# Positive-ion serum metabolite profile in stable COPD with infrequent exacerbations (Homo sapiens)

This page covers serum from older patients with stable chronic obstructive pulmonary disease who had fewer than two acute exacerbations per year in the preceding two years, sampled at least four weeks after their last flare-up. Metabolites were measured with a targeted liquid chromatography–tandem mass spectrometry panel in positive ionization mode, which favours amino acids, acylcarnitines, sphingomyelins and other nitrogen-containing compounds.

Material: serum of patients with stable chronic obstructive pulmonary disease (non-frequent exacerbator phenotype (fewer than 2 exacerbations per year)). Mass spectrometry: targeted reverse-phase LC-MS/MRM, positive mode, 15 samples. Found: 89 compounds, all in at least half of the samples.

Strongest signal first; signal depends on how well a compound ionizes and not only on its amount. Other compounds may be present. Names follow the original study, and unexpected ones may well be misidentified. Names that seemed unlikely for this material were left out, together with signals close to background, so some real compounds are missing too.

1. Isoleucine
2. Leucine
3. Phenylalanine
4. Tryptophan
5. Valine
6. Tyrosine
7. SM 38:1;O2
8. Proline
9. Lysine
10. Glutamine
11. CAR 2:0
12. Urea
13. CAR 4:0
14. Methionine
15. CAR 5:0
16. SM 42:2;O2
17. Ornithine
18. Inosine
19. Bilirubin
20. Creatinine
21. Creatine
22. SM 40:1;O2
23. CAR 14:2
24. Alanine
25. Histidine
26. Carnitine
27. CAR 12:0
28. CAR 18:1
29. CAR 10:0
30. Glutamic acid
31. Dimethylglycine
32. Kynurenine
33. Caffeine
34. Betaine
35. Threonine
36. N1-Methyl-2-pyridone-5-carboxamide
37. 5-Hydroxyindoleacetic acid
38. Glycine
39. CAR 14:0
40. Glycerophosphocholine
41. CAR 6:0
42. Serotonin
43. gamma-Glu-Tyr
44. N2,N2-Dimethylguanosine
45. CAR 16:1
46. gamma-Glu-Leu
47. 1-Methylhistidine
48. Thiamine
49. Thyroxine
50. CAR 14:1
51. CAR 5:0;OH
52. N6-Acetyllysine
53. Methionine sulfoxide
54. Urocanic acid
55. CAR 18:0
56. gamma-Glu-Phe
57. Ala-Leu
58. Pipecolic acid
59. Cystine
60. Serine
61. ADMA
62. Cortisol
63. N-Acetylphenylalanine
64. gamma-Glu-Val
65. CAR 18:2
66. CAR 12:1
67. SM 42:1;O2
68. 5'-Methylthioadenosine
69. 3-Methylhistidine
70. Asparagine
71. Aspartic acid
72. Corticosterone
73. CAR 10:1
74. CAR 16:0
75. Nicotinamide
76. 1,5-Anhydroglucitol
77. N-Acetylglutamine
78. 3-Aminoisobutyric acid
79. N4-Acetylcytidine
80. Adenosine
81. Homoarginine
82. Dimethylarginine
83. Trimethylamine N-oxide
84. 1-Methylxanthine
85. N-Acetylarginine
86. Isobutyrylglycine
87. CAR 4:0;OH
88. 17alpha-Hydroxyprogesterone
89. Phosphoethanolamine

Branched-chain and aromatic amino acids occupy the top of the list, with sphingomyelins and a series of short- to long-chain acylcarnitines below them. Caffeine and its metabolite 1-methylxanthine reflect diet.